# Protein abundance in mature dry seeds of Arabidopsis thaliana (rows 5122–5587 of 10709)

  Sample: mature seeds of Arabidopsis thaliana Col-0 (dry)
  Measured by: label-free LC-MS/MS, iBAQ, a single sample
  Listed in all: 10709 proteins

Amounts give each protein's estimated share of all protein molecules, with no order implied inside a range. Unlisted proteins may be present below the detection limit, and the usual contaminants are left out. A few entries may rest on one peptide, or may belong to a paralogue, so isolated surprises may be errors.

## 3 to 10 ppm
gene,description
3BETAHSD/D1,3beta-hydroxysteroid-dehydrogenase/decarboxylase isoform 1
AAE18,"Probable acyl-activating enzyme 18, peroxisomal"
ABCA2,ABC transporter A family member 2
ABCB2,ABC transporter B family member 2
ABCG20,ABC transporter G family member 20
ABR1,Ethylene-responsive transcription factor ABR1
AFPH2,AFP homolog 2
AGO5,Protein argonaute 5
AHB2,Anaerobic nitrite reductase AHB2
AHL19,AT-hook motif nuclear-localized protein 19
AHL29,AT-hook motif nuclear-localized protein 29
AHL3,AT-hook motif nuclear-localized protein 3
AKR4C11,Aldo-keto reductase family 4 member C11
ALDH22A1,Aldehyde dehydrogenase 22A1
ALKBH1C,DNA N(6)-methyladenine demethylase ALKBH1C
AMSH3,AMSH-like ubiquitin thioesterase 3
ANR1,MADS-box transcription factor ANR1
AP5M,AP-5 complex subunit mu
APRF1,Protein ANTHESIS POMOTING FACTOR 1
APUM4,Pumilio homolog 4
ARAD1,Probable arabinosyltransferase ARAD1
ARID5,AT-rich interactive domain-containing protein 5
ASIL2,Trihelix transcription factor ASIL2
At1g01840,(thale cress) hypothetical protein
At1g02370,"Pentatricopeptide repeat-containing protein At1g02370, mitochondrial"
At1g05730,FAM136A-like protein (DUF842)
At1g05840,Eukaryotic aspartyl protease family protein
At1g06650,1-aminocyclopropane-1-carboxylate oxidase homolog 3
At1g07440,Tropinone reductase homolog At1g07440
At1g07970,"Cytochrome B561, amino-terminal protein"
At1g08220,AT1G08220-like protein
At1g10865,Cytochrome C oxidase assembly factor
At1g11170,Lysine ketoglutarate reductase trans-splicing-like protein (DUF707)
At1g11410,G-type lectin S-receptor-like serine/threonine-protein kinase At1g11410
At1g11480,Eukaryotic translation initiation factor-like protein
At1g11510,Probable transcription factor At1g11510
At1g12064,Transmembrane protein
At1g14960,(thale cress) hypothetical protein
At1g15790,F7H2.13 protein
At1g17030,Uncharacterized protein At1g17030/F20D23_27
At1g17490,At1g17490/F1L3_4
At1g18180,3-oxo-5-alpha-steroid 4-dehydrogenase (DUF1295)
At1g19540,NmrA-like domain-containing protein
At1g21500,(thale cress) hypothetical protein
At1g24610,(thale cress) hypothetical protein
At1g27030,2-oxoadipate dioxygenase/decarboxylase
At1g27900,Probable pre-mRNA-splicing factor ATP-dependent RNA helicase DEAH4
At1g29025,Calcium-binding EF-hand family protein
At1g30570,Probable receptor-like protein kinase At1g30570
At1g30910,MOSC domain-containing protein
At1g32410,Vacuolar protein sorting-associated protein 55 homolog
At1g32460,F5D14.24 protein
At1g34270,Exostosin family protein
AT1G36390,
At1g44960,SNARE associated Golgi protein family
At1g48950,Uncharacterized protein
At1g50450,Saccharopine dehydrogenase NADP binding domain-containing protein
At1g50570,At1g50570
At1g54730,Sugar transporter ERD6-like 5
At1g61690,At1g61690
At1g62010,Mitochondrial transcription termination factor family protein
At1g62850,Class I peptide chain release factor
At1g64840,F-box/kelch-repeat protein At1g64840
At1g69030,BSD domain-containing protein
At1g69680,(thale cress) hypothetical protein
At1g70180,Sterile alpha motif (SAM) domain-containing protein
At1g72960,Protein ROOT HAIR DEFECTIVE 3 homolog 1
At1g73350,Ankyrin repeat protein
At1g73940,(thale cress) hypothetical protein
At1g74460,GDSL esterase/lipase At1g74460
AT1G75640,
At1g77550,At1g77550
At1g77930,J domain-containing protein
At1g78120,TPR12
At1g78180,Probable mitochondrial adenine nucleotide transporter BTL2
At1g78260,RNA-binding (RRM/RBD/RNP motifs) family protein
At1g78800,"Alpha-1,3/1,6-mannosyltransferase ALG2"
AT1G79070,
At1g79540,Pentatricopeptide repeat-containing protein At1g79540
At2g04740,BTB/POZ domain-containing protein At2g04740
At2g15320,Leucine-rich repeat (LRR) family protein
At2g18560,Putative flavonol 3-O-glucosyltransferase
At2g19790,AP-4 complex subunit sigma
At2g22620,rhamnogalacturonan endolyase
At2g25270,Uncharacterized protein At2g25270
At2g25530,AFG1-like ATPase family protein
At2g26470,Uncharacterized protein At2g26470
At2g27285,Nuclear speckle splicing regulatory protein 1 N-terminal domain-containing protein
At2g30170,Probable protein phosphatase 2C 26
At2g30700,GPI-anchored protein
At2g30710,Expressed protein
At2g31060,Putative GTP-binding protein
At2g33435,(thale cress) hypothetical protein
At2g37230,Large ribosomal subunit protein mL102 (rPPR5)
At2g38610,KH domain-containing protein At2g38610
At2g38840,Putative guanylate binding protein
At2g40270,Inactive receptor-like serine/threonine-protein kinase At2g40270
At2g40980,At2g40980
At2g44200,At2g44200/F6E13.34
At2g44360,Ecotropic viral integration site protein
At2g44540,Endoglucanase 12
At2g44760,Dihydroorotate dehydrogenase (DUF3598)
At3g01930,Major facilitator superfamily protein
At3g03305,Putative metallophosphoesterase At3g03305
At3g04480,Diphthine--ammonia ligase
At3g04490,Exportin-4
At3g05570,At3g05570
At3g07030,Alba DNA/RNA-binding protein
At3g07660,Flocculation protein (DUF1296)
At3g07790,(thale cress) hypothetical protein
At3g09480,Histone H2B.5
At3g09580,(thale cress) hypothetical protein
At3g10210,(thale cress) hypothetical protein
AT3G12915,
AT3G13000,
At3g15120,PHD-type domain-containing protein
At3g17460,Uncharacterized protein
At3g17640,Leucine-rich repeat-containing N-terminal plant-type domain-containing protein
At3g20270,Putative BPI/LBP family protein At3g20270
At3g21215,RRM domain-containing protein
At3g24180,Non-lysosomal glucosylceramidase
At3g26140,Cellulase (Glycosyl hydrolase family 5) protein
At3g26700,non-specific serine/threonine protein kinase
At3g33530,Transducin family protein / WD-40 repeat family protein
At3g46920,Kinase superfamily with octicosapeptide/Phox/Bem1p domain-containing protein
At3g47610,(thale cress) hypothetical protein
At3g48980,Uncharacterized protein At3g48980
At3g51750,Uncharacterized protein
At3g54290,At3g54290
At3g58630,Sequence-specific DNA binding transcription factor
At3g60410,(thale cress) hypothetical protein
At3g62810,(thale cress) hypothetical protein
At4g02370,AT4g02370 protein
At4g04190,Transmembrane protein
At4g04760,Sugar transporter ERD6-like 15
At4g08230,Glycine-rich protein
At4g10000,Thioredoxin family protein
At4g10300,(S)-ureidoglycine aminohydrolase cupin domain-containing protein
At4g10955,GDSL esterase/lipase At4g10955
At4g12300,Cytochrome P450
At4g13210,Putative pectate lyase 14
At4g13710,Probable pectate lyase 15
At4g14145,At4g14145
At4g15770,At4g15770
At4g15955,Alpha/beta-Hydrolases superfamily protein
At4g16563,Probable aspartyl protease At4g16563
At4g16620,WAT1-related protein At4g16620
AT4G17420,
At4g17480,Alpha/beta-Hydrolases superfamily protein
At4g20330,Transcription initiation factor IIE subunit beta
AT4G20760,
At4g20840,Berberine bridge enzyme-like 21
AT4G22720,
At4g22990,SPX domain-containing membrane protein At4g22990
AT4G23820,
At4g25180,At4g25180
At4g25290,DNA photolyase
At4g26220,Probable caffeoyl-CoA O-methyltransferase At4g26220
At4g26620,Sucrase-like protein
At4g27680,26S proteasome regulatory particle chain RPT6-like protein
At4g28550,Ypt/Rab-GAP domain of gyp1p superfamily protein
At4g29670,"Thioredoxin-like 2-2, chloroplastic"
At4g30620,"Nucleoid-associated protein At4g30620, chloroplastic"
At4g31170,non-specific serine/threonine protein kinase
At4g32100,(thale cress) hypothetical protein
At4g32750,(thale cress) hypothetical protein
At4g33480,At4g33480
At4g36680,Small ribosomal subunit protein mL103 (rPPR7)
At4g37190,Protein misato homolog 1
At4g38640,Choline transporter-like protein
At4g39510,(thale cress) hypothetical protein
At4g39970,Haloacid dehalogenase-like hydrolase domain-containing protein At4g39970
At5g04520,3-oxoacyl-[acyl-carrier-protein] synthase-like protein
At5g05020,Pollen Ole e 1 allergen and extensin family protein
At5g05130,Putative SWI/SNF-related matrix-associated actin-dependent regulator of chromatin subfamily A member 3-like 1
At5g05210,AT5g05210/K2A11_8
At5g09880,Splicing factor-like protein
At5g10060,Uncharacterized protein At5g10060
At5g10460,At5g10460
At5g11960,Probable magnesium transporter NIPA9
At5g15270,RNA-binding KH domain-containing protein
At5g15640,Mitochondrial substrate carrier family protein
At5g16010,3-oxo-5-alpha-steroid 4-dehydrogenase family protein
At5g16120,Serine aminopeptidase S33 domain-containing protein
At5g17510,Glutamine-rich protein
At5g17610,Uncharacterized protein At5g17610
At5g22020,At5g22020
At5g22080,Chaperone DnaJ-domain superfamily protein
AT5G23200,
At5g27990,Pre-rRNA-processing protein TSR2
At5g35320,DBH-like monooxygenase
At5g37590,Tetratricopeptide repeat (TPR)-like superfamily protein
At5g38840,FHA domain-containing protein
AT5G39600,
At5g40190,RNA ligase/cyclic nucleotide phosphodiesterase family protein
At5g42250,Alcohol dehydrogenase-like 7
At5g42720,"Beta-1,3-glucanase-like protein"
AT5G43400,
At5g44410,Berberine bridge enzyme-like 27
At5g47830,At5g47830
At5g48370,HotDog ACOT-type domain-containing protein
At5g48380,Probably inactive leucine-rich repeat receptor-like protein kinase At5g48380
At5g48680,At5g48680
AT5G51260,
At5g55530,(thale cress) hypothetical protein
At5g57610,Protein kinase domain-containing protein
At5g58410,E3 ubiquitin-protein ligase listerin
At5g59530,1-aminocyclopropane-1-carboxylate oxidase homolog 11
At5g64090,Hyccin
At5g65250,Transmembrane protein
At5g66550,Maf-like protein
ATG16,Autophagy-related protein 16
ATG7,Ubiquitin-like modifier-activating enzyme atg7
ATG8D,Autophagy-related protein 8d
ATJ10,Chaperone protein dnaJ 10
AUG6,AUGMIN subunit 6
BCHC2,BEACH domain-containing protein C2
BHLH130,Transcription factor bHLH130
BIG2,Brefeldin A-inhibited guanine nucleotide-exchange protein 2
BIO2,"Biotin synthase, mitochondrial"
BLI,Protein BLISTER
BON2,Protein BONZAI 2
BRCC36A,
BRIX1-2,Ribosome biogenesis protein BRX1 homolog 2
BRR2C,DExH-box ATP-dependent RNA helicase DExH14
BSK3,Serine/threonine-protein kinase BSK3
BZIP16,bZIP transcription factor 16
CAR10,Protein C2-DOMAIN ABA-RELATED 10
CBSCBSPB4,
CBSDUF2,DUF21 domain-containing protein At4g14230
CEN,Protein CENTRORADIALIS-like
CHMP1A,ESCRT-related protein CHMP1A
CK1,Probable choline kinase 1
CLPC2,"Chaperone protein ClpC2, chloroplastic"
COG1,Conserved oligomeric Golgi complex subunit 1
COG6,Conserved oligomeric Golgi complex subunit 6
CPK32,Calcium-dependent protein kinase 32
CPK4,Calcium-dependent protein kinase 4
CPK9,Calcium-dependent protein kinase 9
CRK26,Cysteine-rich receptor-like protein kinase 26
CSLG3,Cellulose synthase-like protein G3
CSU2,Protein COP1 SUPPRESSOR 2
CTPA1,"Carboxyl-terminal-processing peptidase 1, chloroplastic"
CuAOalpha2,"Amine oxidase [copper-containing] alpha 2, peroxisomal"
CYCT1-5,Cyclin-T1-5
CYP65,Peptidyl-prolyl cis-trans isomerase CYP65
CYP71B6,Cytochrome P450 71B6
CYP734A1,Cytochrome P450 734A1
CYS3,Cysteine proteinase inhibitor 3
DDB1B,DNA damage-binding protein 1b
DDR4,DDT domain-containing protein DDR4
DEGP7,Protease Do-like 7
DER1,Derlin-1
DER2.2,Derlin-2.2
DFRA,Dihydroflavonol 4-reductase
DIR7,Dirigent protein 7
DPL1,Sphingosine-1-phosphate lyase
DPMS1,Dolichol-phosphate mannosyltransferase subunit 1
ECA2,"Calcium-transporting ATPase 2, endoplasmic reticulum-type"
ELP5,Elongator complex protein 5
EM6,Em-like protein GEA6
emb1303,
EMB260,
ENODL9,Early nodulin-like protein 9
ESP1,Separase
ESP3,Pre-mRNA-splicing factor ATP-dependent RNA helicase DEAH1
FATB,"Palmitoyl-acyl carrier protein thioesterase, chloroplastic"
FFC,"Signal recognition particle subunit SRP54, chloroplastic"
FKBP20-2,"Peptidyl-prolyl cis-trans isomerase FKBP20-2, chloroplastic"
FPA,Flowering time control protein FPA
FTB,Protein farnesyltransferase subunit beta
GB1,Guanine nucleotide-binding protein subunit beta
GBF3,G-box-binding factor 3
GDPD6,Glycerophosphodiester phosphodiesterase GDPD6
GEBP,GLABROUS1 enhancer-binding protein
GK3,"Guanylate kinase 3, chloroplastic"
GNAT9,GCN5-related N-acetyltransferase 9
gpmA1,"2,3-bisphosphoglycerate-dependent phosphoglycerate mutase 1"
GRIP,Protein GRIP
HAG3,Elongator complex protein 3
HDA19,Histone deacetylase 19
HIPP34,Heavy metal-associated isoprenylated plant protein 34
HISN5B,"Imidazoleglycerol-phosphate dehydratase 2, chloroplastic"
HISN7,"Bifunctional phosphatase IMPL2, chloroplastic"
HMGA,HMG-Y-related protein A
HOL3,Probable thiol methyltransferase 2
HOS1,E3 ubiquitin-protein ligase HOS1
HOS15,WD40 repeat-containing protein HOS15
HSP70-16,Heat shock 70 kDa protein 16
HY2,"Phytochromobilin:ferredoxin oxidoreductase, chloroplastic"
ICR2,"Interactor of constitutive active ROPs 2, chloroplastic"
IDD4,"Protein indeterminate-domain 4, chloroplastic"
ILP1,Transcriptional repressor ILP1
INDH,"Iron-sulfur protein required for NADH dehydrogenase, mitochondrial"
INVB,Probable alkaline/neutral invertase B
IP5P15,Type II inositol polyphosphate 5-phosphatase 15
IPK,Isopentenyl phosphate kinase
IPK2a,Inositol polyphosphate multikinase alpha
JMJ14,Lysine-specific demethylase JMJ14
JOX1,Jasmonate-induced oxygenase 1
KEU,SNARE-interacting protein KEULE
KIN12F,Kinesin-like protein KIN-12F
KIN14N,Kinesin-like protein KIN-14N
KINB1,SNF1-related protein kinase regulatory subunit beta-1
LAF3,Protein LONG AFTER FAR-RED 3
LCMT1,Leucine carboxyl methyltransferase 1 homolog
LDOX,Leucoanthocyanidin dioxygenase
LRS1,
LTP7,Non-specific lipid-transfer protein 7
LUL2,Probable E3 ubiquitin-protein ligase LUL2
LWD1,WD repeat-containing protein LWD1
MAA3,Probable helicase MAGATAMA 3
MAP70.1,Microtubule-associated protein 70-1
MED10B,Mediator of RNA polymerase II transcription subunit 10b
MED20A,Mediator of RNA polymerase II transcription subunit 20a
MED22A,Mediator of RNA polymerase II transcription subunit 22a
MFL1,"Protein MITOFERRINLIKE 1, chloroplastic"
MIND1,"Septum site-determining protein minD homolog, chloroplastic"
MOCS3,Adenylyltransferase and sulfurtransferase MOCS3
MON1,Vacuolar fusion protein MON1 homolog
MSR2,Protein MANNAN SYNTHESIS-RELATED 2
NAA25,N-terminal acetyltransferase B complex auxiliary subunit NAA25
NAC60,NAC domain-containing protein 60
ndhS,"NAD(P)H-quinone oxidoreductase subunit S, chloroplastic"
NET4B,Protein NETWORKED 4B
NFD3,Small ribosomal subunit protein uS11m
NFYC2,Nuclear transcription factor Y subunit C-2
NHX4,Sodium/hydrogen exchanger 4
NIFU1,"NifU-like protein 1, chloroplastic"
NMNAT,Nicotinamide/nicotinic acid mononucleotide adenylyltransferase
NPF4.1,Protein NRT1/ PTR FAMILY 4.1
NRPA1,DNA-directed RNA polymerase I subunit 1
NRPB4,DNA-directed RNA polymerase II subunit 4
NRT2.7,High affinity nitrate transporter 2.7
NSI,"GCN5-related N-acetyltransferase 2, chloroplastic"
NSN1,Guanine nucleotide-binding protein-like NSN1
NTMC2T6.1,C2 domain-containing protein At1g53590
NUDT23,"Nudix hydrolase 23, chloroplastic"
NUP43,Nuclear pore complex protein NUP43
O3L3,Protein OXIDATIVE STRESS 3 LIKE 3
OSCA2.5,Hyperosmolality-gated Ca2+ permeable channel 2.5
PAH1,Phosphatidate phosphatase PAH1
PAL2,Phenylalanine ammonia-lyase 2
PAP12,Fe(3+)-Zn(2+) purple acid phosphatase 12
PATROL1,Protein unc-13 homolog
PCAP2,Plasma membrane-associated cation-binding protein 2
PDK,"[Pyruvate dehydrogenase (acetyl-transferring)] kinase, mitochondrial"
PDS,"15-cis-phytoene desaturase, chloroplastic/chromoplastic"
PDS5E,Sister chromatid cohesion protein PDS5 homolog E
PER10,Peroxidase 10
PER53,Peroxidase 53
PEX1,Peroxisomal ATPase PEX1
PEX4,Protein PEROXIN-4
PFP-ALPHA1,Pyrophosphate--fructose 6-phosphate 1-phosphotransferase subunit alpha 1
PIRL3,Plant intracellular Ras-group-related LRR protein 3
PLP2,Patatin-like protein 2
PLP3B,Thioredoxin domain-containing protein PLP3B
PMAT2,Phenolic glucoside malonyltransferase 2
POLA2,
PP16-1,16 kDa phloem protein 1
PP2A5,Serine/threonine-protein phosphatase PP2A-5 catalytic subunit
PPC3-1.2,Probable protein phosphatase 2C 20
PPC6-1,Probable protein phosphatase 2C 33
PRA1F3,PRA1 family protein F3
PRMT3,Probable protein arginine N-methyltransferase 3
PRS1,"Ribose-phosphate pyrophosphokinase 1, chloroplastic"
PRS2,"Ribose-phosphate pyrophosphokinase 2, chloroplastic"
PRS3,"Ribose-phosphate pyrophosphokinase 3, chloroplastic"
PSAH2,"Photosystem I reaction center subunit VI-2, chloroplastic"
PUB4,U-box domain-containing protein 4
PUX13,Plant UBX domain-containing protein 13
PYRP2,"5-amino-6-(5-phospho-D-ribitylamino)uracil phosphatase, chloroplastic"
PYRR,"Riboflavin biosynthesis protein PYRR, chloroplastic"
QSOX1,Sulfhydryl oxidase 1
QUA3,Probable pectin methyltransferase QUA3
RABA4B,Ras-related protein RABA4b
RBM25,RNA-binding motif protein 25
REIL1,Cytoplasmic 60S subunit biogenesis factor REI1 homolog 1
RH20,DEAD-box ATP-dependent RNA helicase 20
RH42,DEAD-box ATP-dependent RNA helicase 42
RING1A,Putative E3 ubiquitin-protein ligase RING1a
RLK7,Receptor-like protein kinase 7
RMD5,Protein RMD5 homolog
RP1,"Pyruvate, phosphate dikinase regulatory protein 1, chloroplastic"
RPA2B,Replication protein A 32 kDa subunit B
RPL12A,Large ribosomal subunit protein uL11z
RPL35,Large ribosomal subunit protein bL35c
RPS10,Small ribosomal subunit protein uS10m
RPS16-2,Small ribosomal subunit protein bS16m/bS16c
RPS7,Small ribosomal subunit protein uS7m
RRC1,Protein RRC1
RRP41,Exosome complex component RRP41 homolog
RRP44A,Exosome complex exonuclease RRP44 homolog A
RZ1B,Glycine-rich RNA-binding protein RZ1B
SAC7,Phosphoinositide phosphatase SAC7
SAC9,Probable phosphoinositide phosphatase SAC9
SAMC1,"S-adenosylmethionine carrier 1, chloroplastic/mitochondrial"
SCC3,Sister-chromatid cohesion protein 3
SCD1,DENN domain and WD repeat-containing protein SCD1
SCYL2B,SCY1-like protein 2 B
SEC23E,Protein transport protein SEC23 E
SFH4,Phosphatidylinositol/phosphatidylcholine transfer protein SFH4
SHH2,Protein SAWADEE HOMEODOMAIN HOMOLOG 2
SMG7,Nonsense-mediated mRNA decay factor SMG7
SMU2,Suppressor of mec-8 and unc-52 protein homolog 2
SNL2,Paired amphipathic helix protein Sin3-like 2
SNX2B,Sorting nexin 2B
SOQ1,"Protein SUPPRESSOR OF QUENCHING 1, chloroplastic"
SPH3,S-protein homolog 3
SPP,"Stromal processing peptidase, chloroplastic"
SQD2,Sulfoquinovosyl transferase SQD2
SRF6,Protein STRUBBELIG-RECEPTOR FAMILY 6
SRK2D,Serine/threonine-protein kinase SRK2D
SS4,"Probable starch synthase 4, chloroplastic/amyloplastic"
STIPL1,Septin and tuftelin-interacting protein 1 homolog 1
STKL2,Transcription factor STKL2
STN7,"Serine/threonine-protein kinase STN7, chloroplastic"
STY13,Serine/threonine-protein kinase STY13
SWEET7,Bidirectional sugar transporter SWEET7
SWI3A,SWI/SNF complex subunit SWI3A
SYCO,"Cysteine--tRNA ligase, chloroplastic/mitochondrial"
SYP52,Syntaxin-52
SYT4,Synaptotagmin-4
TAF15,Transcription initiation factor TFIID subunit 15
TGA2,Transcription factor TGA2
TGD4,"Protein TRIGALACTOSYLDIACYLGLYCEROL 4, chloroplastic"
THO7B,THO complex subunit 7B
TMK4,Receptor-like kinase TMK4
TMN2,Transmembrane 9 superfamily member 2
TMN4,Transmembrane 9 superfamily member 4
TMN6,Transmembrane 9 superfamily member 6
TOL4,TOM1-like protein 4
TOM2AH1,Tetraspanin-20
TOM9-2,Mitochondrial import receptor subunit TOM9-2
TPR1,Topless-related protein 1
TPR2,
TRB1,Telomere repeat-binding factor 1
TRM11,
TTG1,Protein TRANSPARENT TESTA GLABRA 1
UBP18,Ubiquitin carboxyl-terminal hydrolase 18
UBP3,Ubiquitin carboxyl-terminal hydrolase 3
UBP5,Ubiquitin carboxyl-terminal hydrolase 5
UGT80B1,Sterol 3-beta-glucosyltransferase UGT80B1
ULP1C,Ubiquitin-like-specific protease 1C
UPL1,E3 ubiquitin-protein ligase UPL1
UTR3,UDP-galactose/UDP-glucose transporter 3
UXS4,UDP-glucuronic acid decarboxylase 4
VPS2.2,Vacuolar protein sorting-associated protein 2 homolog 2
VPS2.3,Vacuolar protein sorting-associated protein 2 homolog 3
VPS20.1,Vacuolar protein sorting-associated protein 20 homolog 1
VPS20.2,Vacuolar protein sorting-associated protein 20 homolog 2
VPS32.1,Vacuolar protein sorting-associated protein 32 homolog 1
VPS38,Vacuolar protein sorting 38
VPS39,Vacuolar sorting protein 39
VSR3,Vacuolar-sorting receptor 3
WDR12,Ribosome biogenesis protein WDR12 homolog
WLIN2A,LIM domain-containing protein WLIM2a
XI-2,Myosin-6
XYN4,"Endo-1,4-beta-xylanase 4"
Y3IP1,"Ycf3-interacting protein 1, chloroplastic"
YCF54,"Protein YCF54, chloroplastic"
YSL2,Metal-nicotianamine transporter YSL2
ZDS1,"Zeta-carotene desaturase, chloroplastic/chromoplastic"
ZEP,"Zeaxanthin epoxidase, chloroplastic"
ZFWD2,Zinc finger CCCH domain-containing protein 63
ZHD8,Zinc-finger homeodomain protein 8